Fumaric acid (entries 1 to 256 of 512)

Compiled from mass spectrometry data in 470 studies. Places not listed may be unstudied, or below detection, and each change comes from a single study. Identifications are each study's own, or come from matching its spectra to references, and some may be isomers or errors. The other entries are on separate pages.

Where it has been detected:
blood plasma (Homo sapiens)  26 studies
blood serum (Mus musculus)  20 studies
feces (Mus musculus)  18 studies
liver (Mus musculus)  16 studies
feces (Homo sapiens)  15 studies
blood serum (Homo sapiens)  10 studies
blood plasma (Mus musculus)  9 studies
cecal contents (Mus musculus)  6 studies
brain (Mus musculus)  6 studies
leaf (Arabidopsis thaliana)  5 studies
urine (Homo sapiens)  5 studies
heart (Mus musculus)  5 studies
milk (Bos taurus)  4 studies
cultured cells (Chlamydomonas reinhardtii)  4 studies
cultured cells (Escherichia coli)  4 studies
cecal contents (Gallus gallus)  4 studies
colon contents (Mus musculus)  4 studies
gastrocnemius muscle (Mus musculus)  4 studies
leaf (Nicotiana tabacum)  4 studies
liver (Rattus norvegicus)  4 studies
cultured cells (Staphylococcus aureus)  4 studies
root (Arabidopsis thaliana)  3 studies
head (Drosophila melanogaster)  3 studies
hippocampus (Mus musculus)  3 studies
placenta (Mus musculus)  3 studies
RAW264.7 cells (Mus musculus)  3 studies
kidney (Mus musculus)  3 studies
cultured cells (Saccharomyces cerevisiae)  3 studies
cultured cells (Salmonella enterica)  3 studies
tuber (Solanum tuberosum)  3 studies
blood serum (Sus scrofa)  3 studies
shoot (Arabidopsis thaliana)  2 studies
seed (Arabidopsis thaliana)  2 studies
feces (Bos taurus)  2 studies
blood serum (Bos taurus)  2 studies
rumen fluid (Bos taurus)  2 studies
leaf (Camellia sinensis)  2 studies
cultured cells (Candida albicans)  2 studies
cultured cells (Candida glabrata)  2 studies
blood serum (Gallus gallus)  2 studies
HEK293 cells (Homo sapiens)  2 studies
nasal lavage fluid (Homo sapiens)  2 studies
MDA-MB-231 cells (Homo sapiens)  2 studies
sputum (Homo sapiens)  2 studies
Jurkat cells (Homo sapiens)  2 studies
breast milk (Homo sapiens)  2 studies
cultured cells (Komagataella phaffii)  2 studies
intestinal contents (Larimichthys crocea)  2 studies
shoot (Lotus japonicus)  2 studies
bone marrow-derived dendritic cells (Mus musculus)  2 studies
brown adipocytes (Mus musculus)  2 studies
bone marrow-derived macrophages (Mus musculus)  2 studies
urine (Mus musculus)  2 studies
cerebral cortex (Mus musculus)  2 studies
immortalized bone marrow-derived macrophages (Mus musculus)  2 studies
quadriceps muscle (Mus musculus)  2 studies
embryonic fibroblasts (Mus musculus)  2 studies
seed (Oryza sativa)  2 studies
grain (Oryza sativa)  2 studies
cecal content (Rattus norvegicus)  2 studies
blood serum (Rattus norvegicus)  2 studies
feces (Rattus norvegicus)  2 studies
urine (Rattus norvegicus)  2 studies
cultured cells (Streptococcus pneumoniae)  2 studies
heart (Sus scrofa)  2 studies
cultured cells (Synechococcus sp.)  2 studies
leaf (Vitis vinifera)  2 studies
cultured cells (Acinetobacter baumannii)  1 study
salivary gland (Aedes aegypti)  1 study
leaf (Agave americana)  1 study
cultured cells (Alexandrium sp.)  1 study
leaf (Amaranthus caudatus)  1 study
seed (Amaranthus caudatus)  1 study
leaf (Amaranthus cruentus)  1 study
seed (Amaranthus cruentus)  1 study
leaf (Amaranthus hypochondriacus)  1 study
seed (Amaranthus hypochondriacus)  1 study
cultured cells (Amphidinium sp.)  1 study
hindgut (Apis mellifera)  1 study
leaf (Arabidopsis lyrata)  1 study
leaf (Arabidopsis thaliana with Pseudomonas syringae)  1 study
seedling (Arabidopsis thaliana)  1 study
cell suspension culture (Arabidopsis thaliana)  1 study
aerial parts (Arabidopsis thaliana)  1 study
mycelium (Aspergillus fumigatus)  1 study
conidia (Aspergillus nidulans)  1 study
fruiting body (Auricularia heimuer)  1 study
leaf (Avena sativa)  1 study
grain (Avena sativa)  1 study
taproot (Beta vulgaris)  1 study
jejunum (Bos grunniens)  1 study
jejunum (Bos grunniens with Escherichia coli)  1 study
jejunum (Bos grunniens with Escherichia coli with Pediococcus pentosaceus)  1 study
MDBK cells (Bos taurus)  1 study
jejunal contents (Bos taurus)  1 study
rectal contents (Bos taurus)  1 study
urine (Bos taurus)  1 study
mammary gland (Bos taurus)  1 study
leaf (Bougainvillea spectabilis)  1 study
mesophyll cells (Brassica napus)  1 study
shoot (Brassica napus)  1 study
L4/young adult (Caenorhabditis elegans)  1 study
tea infusion (Camellia sinensis)  1 study
skin (Capra hircus)  1 study
rumen fluid (Capra hircus)  1 study
rectal contents (Capra hircus)  1 study
ovary (Capra hircus)  1 study
uterus (Capra hircus)  1 study
cultured cells (Chaetoceros sp.)  1 study
seed (Chenopodium quinoa)  1 study
Vero cells (Chlorocebus aethiops)  1 study
cultured cells (Chromochloris zofingiensis)  1 study
pistil (Clematis)  1 study
cultured cells (Comamonas testosteroni)  1 study
needle (Cryptomeria fortunei)  1 study
leaf (Cucumis sativus)  1 study
root (Cucurbita pepo)  1 study
hindgut (Cyprinus carpio)  1 study
hindgut (Cyprinus carpio with Aeromonas hydrophila)  1 study
intestinal contents (Cyprinus carpio)  1 study
larva (Danio rerio)  1 study
cultured cells (Ditylum sp.)  1 study
whole body (Drosophila melanogaster)  1 study
cultured cells (Dunaliella sp.)  1 study
liver (Eleutheronema tetradactylum)  1 study
brain (Eleutheronema tetradactylum)  1 study
cultured cells (Emiliania huxleyi)  1 study
blood plasma (Equus caballus)  1 study
floral nectar (Eriobotrya japonica)  1 study
honey (Eriobotrya japonica)  1 study
feces (Felis catus)  1 study
blood plasma (Gallus gallus)  1 study
blood plasma (Gallus gallus with Mycoplasma synoviae)  1 study
feces (Gallus gallus)  1 study
liver (Gallus gallus)  1 study
tuber (Gastrodia elata with Heyndrickxia coagulans)  1 study
trophozoites (Giardia duodenalis)  1 study
trophozoites (Giardia duodenalis with Giardia lamblia virus)  1 study
leaf (Ginkgo biloba)  1 study
mycelium (Glomerella cingulata)  1 study
hemolymph (Glossina morsitans morsitans)  1 study
hypocotyl (Glycine max with Rhizoctonia solani)  1 study
root (Glycine max)  1 study
tempeh (Glycine max with Rhizopus sp.)  1 study
leaf (Glycine soja)  1 study
root (Glycine soja)  1 study
cultured cells (Helicobacter pylori)  1 study
iPSC-derived cardiomyocytes (Homo sapiens)  1 study
T47D cells (Homo sapiens)  1 study
HCCLM3 cells (Homo sapiens)  1 study
HAP1 cells (Homo sapiens)  1 study
colorectal tumor (Homo sapiens)  1 study
carotid atherosclerotic plaque (Homo sapiens)  1 study
vagina (Homo sapiens)  1 study
brain organoids (Homo sapiens)  1 study
H1792 cells (Homo sapiens)  1 study
colostrum (Homo sapiens)  1 study
U2OS cells (Homo sapiens)  1 study
engineered heart tissue (Homo sapiens)  1 study
dried blood spot (Homo sapiens)  1 study
THLE-2 cells (Homo sapiens)  1 study
left atrial appendage (Homo sapiens)  1 study
saliva (Homo sapiens)  1 study
synovial fluid (Homo sapiens)  1 study
thrombus (Homo sapiens)  1 study
tear fluid (Homo sapiens)  1 study
platelets (Homo sapiens)  1 study
biliary organoids (Homo sapiens)  1 study
Hep3B cells (Homo sapiens)  1 study
iPSC-derived neurons (Homo sapiens)  1 study
bronchial epithelial lining fluid (Homo sapiens)  1 study
Ramos cells (Homo sapiens)  1 study
B cells (Homo sapiens)  1 study
B cells (Homo sapiens with Human gammaherpesvirus 4)  1 study
PC-3M cells (Homo sapiens)  1 study
Calu-3 cells (Homo sapiens)  1 study
skin (Homo sapiens)  1 study
patient-derived xenograft tumor (Homo sapiens with Mus musculus)  1 study
breast tumor (Homo sapiens)  1 study
leukocytes (Homo sapiens)  1 study
SCC13 cells (Homo sapiens)  1 study
MCF-7 cells (Homo sapiens)  1 study
HSC-3 cells (Homo sapiens)  1 study
liver (Homo sapiens)  1 study
small cell lung cancer cells (Homo sapiens)  1 study
Lu-139 xenograft tumor (Homo sapiens with Mus musculus)  1 study
xenograft tumor (Homo sapiens with Mus musculus)  1 study
glioblastoma xenograft (Homo sapiens with Mus musculus)  1 study
umbilical vein endothelial cells (Homo sapiens)  1 study
nasal mucus (Homo sapiens)  1 study
neuroepithelial stem cells (Homo sapiens)  1 study
H9 embryonic stem cells (Homo sapiens)  1 study
MOLT-16 cells (Homo sapiens)  1 study
ascending aorta (Homo sapiens)  1 study
colorectum (Homo sapiens)  1 study
OVCAR-8 cells (Homo sapiens)  1 study
786-O cells (Homo sapiens)  1 study
lung (Homo sapiens)  1 study
pancreas (Homo sapiens)  1 study
Panc 10.05 cells (Homo sapiens)  1 study
HepG2 cells (Homo sapiens)  1 study
leaf (Hordeum vulgare)  1 study
grain (Hordeum vulgare)  1 study
ISE6 cells (Ixodes scapularis)  1 study
ISE6 cells (Ixodes scapularis with Anaplasma phagocytophilum)  1 study
ISE6 cells (Ixodes scapularis with Borrelia burgdorferi)  1 study
ISE6 cells (Ixodes scapularis with Rickettsia buchneri)  1 study
flower (Kalanchoe fedtschenkoi)  1 study
shoot tip (Kalanchoe fedtschenkoi)  1 study
root tip (Kalanchoe fedtschenkoi)  1 study
stem (Kalanchoe fedtschenkoi)  1 study
cultured cells (Klebsiella pneumoniae)  1 study
cultured cells (Lactiplantibacillus plantarum)  1 study
shoot (Lavandula angustifolia)  1 study
whole plant (Lemna aequinoctialis)  1 study
shoot (Lotus burttii)  1 study
shoot (Lotus corniculatus)  1 study
shoot (Lotus creticus)  1 study
shoot (Lotus filicaulis)  1 study
shoot (Lotus tenuis)  1 study
shoot (Lotus uliginosus)  1 study
bud (Lycium barbarum)  1 study
anterior insular cortex (Macaca fascicularis)  1 study
parietal cortex (Macaca fascicularis)  1 study
primary visual cortex (Macaca fascicularis)  1 study
hepatopancreas (Macrobrachium nipponense)  1 study
root (Medicago sativa)  1 study
seed (Medicago truncatula)  1 study
cultured cells (Mesotaenium endlicherianum)  1 study
glioblastoma (Mus musculus)  1 study
chondrocytes (Mus musculus)  1 study
duodenal contents (Mus musculus)  1 study
jejunal contents (Mus musculus)  1 study
ileal contents (Mus musculus)  1 study
C2C12 cells (Mus musculus)  1 study
femur (Mus musculus)  1 study
heart left ventricle (Mus musculus)  1 study
hepatocellular carcinoma (Mus musculus)  1 study
feces (Mus musculus with Rhizopus microsporus)  1 study
medial prefrontal cortex (Mus musculus)  1 study
BV-2 cells (Mus musculus)  1 study
tumor-associated macrophages (Mus musculus)  1 study
4T1 tumor (Mus musculus)  1 study
colon (Mus musculus)  1 study
MSIE cells (Mus musculus)  1 study
mammary epithelial organoids (Mus musculus)  1 study
lung (Mus musculus)  1 study
liver tumor (Mus musculus)  1 study
colonic contents (Mus musculus)  1 study
J2 macrophages (Mus musculus)  1 study
J2 macrophages (Mus musculus with Cowpox virus)  1 study
gut contents (Mus musculus)  1 study
stomach (Mus musculus)  1 study
lens (Mus musculus)  1 study
lens fiber cells (Mus musculus)  1 study
epididymal white adipose tissue (Mus musculus)  1 study